== 3-Hydroxyhippuric acid ==

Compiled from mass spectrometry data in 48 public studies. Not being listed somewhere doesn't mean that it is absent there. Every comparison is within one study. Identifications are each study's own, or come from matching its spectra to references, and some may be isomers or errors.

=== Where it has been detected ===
blood plasma (Homo sapiens) [16 studies]
blood serum (Homo sapiens) [10 studies]
urine (Homo sapiens) [10 studies]
breast milk (Homo sapiens) [2 studies]
milk (Bos taurus) [1 study]
blood serum (Capra hircus) [1 study]
colostrum (Homo sapiens) [1 study]
feces (Homo sapiens) [1 study]
skin (Homo sapiens) [1 study]
meconium (Homo sapiens) [1 study]
feces (Manis javanica with Manis pentadactyla) [1 study]
blood serum (Mus musculus) [1 study]
colon (Rattus norvegicus) [1 study]
cecal content (Rattus norvegicus) [1 study]
blood serum (Rattus norvegicus) [1 study]
blood serum (Sus scrofa) [1 study]
heart (Sus scrofa) [1 study]

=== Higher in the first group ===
carbapenem-susceptible K. pneumoniae sepsis vs culture-negative sepsis [serum of adult sepsis patients]: 3.4× (n=15)
carbapenem-resistant K. pneumoniae sepsis vs culture-negative sepsis [serum of adult sepsis patients]: 4.1× (n=15)

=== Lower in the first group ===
ultra-processed diet vs unprocessed diet (2 weeks each, crossover) [fasting blood plasma of adults in an inpatient feeding trial]: 3.1× (n=20)
yogurt (fermented) vs non-fermented milk [lyophilized dairy products made from cow's milk]: 7.1× (n=5)
ultra-processed diet vs unprocessed diet (2 weeks each, crossover) [urine (spot and 24-h) of adults in an inpatient feeding trial]: 2.5× (n=20)